Pro-Pro

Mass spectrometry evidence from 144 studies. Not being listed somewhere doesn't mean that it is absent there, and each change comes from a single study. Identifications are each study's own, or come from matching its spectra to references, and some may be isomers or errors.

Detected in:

- feces (Mus musculus); 17 studies
- feces (Homo sapiens); 15 studies
- liver (Mus musculus); 6 studies
- cecal contents (Mus musculus); 6 studies
- colon contents (Mus musculus); 5 studies
- saliva (Homo sapiens); 3 studies
- rumen fluid (Bos taurus); 2 studies
- breast milk (Homo sapiens); 2 studies
- gastrocnemius muscle (Mus musculus); 2 studies
- intestinal contents (Mus musculus); 2 studies
- blood plasma (Mus musculus); 2 studies
- feces (Rattus norvegicus); 2 studies
- intestinal contents (Acrossocheilus fasciatus); 1 study
- venom (Agkistrodon piscivorus); 1 study
- cultured cells (Alexandrium pacificum); 1 study
- leaf (Amaranthus caudatus); 1 study
- leaf (Amaranthus cruentus); 1 study
- leaf (Amaranthus hypochondriacus); 1 study
- feces (Andrias davidianus); 1 study
- hindgut (Apis mellifera); 1 study
- abdomen (Apis mellifera); 1 study
- hemolymph (Apis mellifera); 1 study
- body wall (Apostichopus japonicus); 1 study
- fruiting body (Auricularia heimuer); 1 study
- leaf (Avena sativa); 1 study
- midgut (Bombyx mori); 1 study
- rumen fluid (Bos grunniens); 1 study
- milk (Bos grunniens); 1 study
- jejunal contents (Bos taurus); 1 study
- feces (Bos taurus); 1 study
- milk (Bos taurus); 1 study
- venom (Bothrops moojeni); 1 study
- milk (Bubalus bubalis); 1 study
- venom (Bungarus multicinctus); 1 study
- milk (Camelus bactrianus); 1 study
- rumen fluid (Capra hircus); 1 study
- milk (Capra hircus); 1 study
- venom (Cerastes cerastes); 1 study
- cultured cells (Chlorella sp.); 1 study
- visceral mass (Corbicula fluminea); 1 study
- venom (Crotalus durissus); 1 study
- venom (Crotalus viridis); 1 study
- hindgut (Cyprinus carpio); 1 study
- hindgut (Cyprinus carpio with Aeromonas hydrophila); 1 study
- venom (Daboia siamensis); 1 study
- larva (Danio rerio); 1 study
- venom (Dendroaspis polylepis); 1 study
- head (Drosophila melanogaster); 1 study
- liver (Eleutheronema tetradactylum); 1 study
- epidermis (Epinephelus fuscoguttatus x Epinephelus lanceolatus); 1 study
- milk (Equus asinus); 1 study
- milk (Equus caballus); 1 study
- cultured cells (Escherichia coli); 1 study
- cecum (Gallus gallus); 1 study
- cecal contents (Gallus gallus); 1 study
- leaf (Ginkgo biloba); 1 study
- liver (Homo sapiens); 1 study
- HL-60 cells (Homo sapiens); 1 study
- vagina (Homo sapiens); 1 study
- HK-2 cells (Homo sapiens); 1 study
- urine (Homo sapiens); 1 study
- HEK293 cells (Homo sapiens); 1 study
- stomach (Homo sapiens); 1 study
- diabetic foot ulcer (Homo sapiens with Staphylococcus aureus); 1 study
- AGS cells (Homo sapiens); 1 study
- blood serum (Homo sapiens); 1 study
- skin fibroblasts (Homo sapiens); 1 study
- A549 cells (Homo sapiens); 1 study
- A549 cells (Homo sapiens with Alphainfluenzavirus influenzae); 1 study
- corneal epithelial cells (Homo sapiens); 1 study
- corneal epithelial cells (Homo sapiens with Panax notoginseng); 1 study
- milk (Homo sapiens); 1 study
- cultured cells (Komagataella phaffii); 1 study
- intestinal contents (Larimichthys crocea); 1 study
- intestinal contents (Micropterus salmoides); 1 study
- feces (Mus musculus with Romboutsia ilealis); 1 study
- sperm (Mus musculus); 1 study
- MPC-5 cells (Mus musculus); 1 study
- BV-2 cells (Mus musculus); 1 study
- 4T1 tumor (Mus musculus); 1 study
- blood serum (Mus musculus); 1 study
- MSIE cells (Mus musculus); 1 study
- intestine (Mus musculus); 1 study
- left ventricle (Mus musculus); 1 study
- liver tumor (Mus musculus); 1 study
- colon (Mus musculus); 1 study
- colorectal tumor (Mus musculus); 1 study
- colonic contents (Mus musculus); 1 study
- intestinal contents (Mus musculus with Escherichia coli); 1 study
- brain (Mus musculus); 1 study
- root (Nicotiana tabacum); 1 study
- venom (Ophiophagus hannah); 1 study
- longissimus dorsi muscle (Ovis aries); 1 study
- rumen fluid (Ovis aries); 1 study
- feces (Ovis aries); 1 study
- rumen contents (Ovis aries); 1 study
- milk (Ovis aries); 1 study
- venom (Ovophis okinavensis); 1 study
- rhizome (Paris polyphylla); 1 study
- cultured cells (Proteus mirabilis); 1 study
- venom (Protobothrops elegans); 1 study
- venom (Protobothrops flavoviridis); 1 study
- cultured cells (Pseudomonas protegens); 1 study
- esophagus (Rattus norvegicus); 1 study
- colon (Rattus norvegicus); 1 study
- cecal contents (Rattus norvegicus); 1 study
- intestine (Seriola dumerili); 1 study
- liver (Silurus meridionalis); 1 study
- cultured cells (Staphylococcus aureus); 1 study
- cultured cells (Streptomyces clavuligerus); 1 study
- feces (Sus scrofa); 1 study
- milk (Sus scrofa); 1 study
- feces (Trachemys scripta elegans); 1 study
- cane (Vitis vinifera); 1 study
- forest soil (microbial community); 1 study
- facial skin (microbial community with Mus musculus); 1 study

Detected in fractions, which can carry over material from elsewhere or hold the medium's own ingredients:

- flower, culture medium (Dendrobium officinale); 1 study
- leaf surface, surface exudates (Lactuca sativa with Escherichia coli); 1 study
- cultured cells, culture medium (Rhizopus microsporus); 1 study
- cultured cells, culture medium (Saccharomyces cerevisiae); 1 study
- cultured cells, culture medium (Saccharomyces cerevisiae with Weissella confusa); 1 study
- cultured cells, culture medium (Streptomyces sp. HU2014); 1 study
- cultured cells, culture medium (Weissella confusa); 1 study
- synthetic bacterial community culture, culture medium (microbial community); 1 study

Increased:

- cells of the halotolerant microalga Chlorella sp. AMC-2 grown in synthetic aquaculture wastewater with 100 µg/L norfloxacin; 15 ppt vs 1 ppt salinity, both with 100 µg/L norfloxacin: 1.9-fold (n=3)
- Staphylococcus aureus ATCC 13565 cells grown in tryptic soy broth to mid-exponential phase; β-eudesmol (0.5x MIC, 2 h) vs DMSO vehicle: 2.5-fold (n=3)
- intestinal contents of male C57BL/6J mice; 24 h fasting vs ad libitum feeding: 7.4-fold (n=5)
- lyophilized dairy products made from cow's milk; yogurt (fermented) vs non-fermented milk: quantified only in yogurt (n=5)
- roots of Nicotiana tabacum plants grown in rhizoboxes; chemical plus bio-organic fertilizer vs chemical fertilizer alone: 1.6-fold (n=3)
- roots of Nicotiana tabacum plants grown in rhizoboxes; chemical plus organic fertilizer vs chemical fertilizer alone: 2.5-fold (n=3)

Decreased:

- blood plasma of male BALB/c mice with experimental autoimmune myocarditis; day 21 vs day 10 of experimental autoimmune myocarditis, vehicle-treated: 2.3-fold (n=6)